== Lyciumoside I ==

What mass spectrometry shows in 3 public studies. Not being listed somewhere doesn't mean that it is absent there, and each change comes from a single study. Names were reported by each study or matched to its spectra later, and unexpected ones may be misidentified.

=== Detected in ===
frass (Manduca sexta) — 1 study
leaf (Nicotiana attenuata) — 1 study
shoot (Nicotiana tabacum) — 1 study

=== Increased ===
UGT91T1 silencing vs wild type, in leaves of 42-day-old elongated Nicotiana attenuata plants: 20-fold (n=5)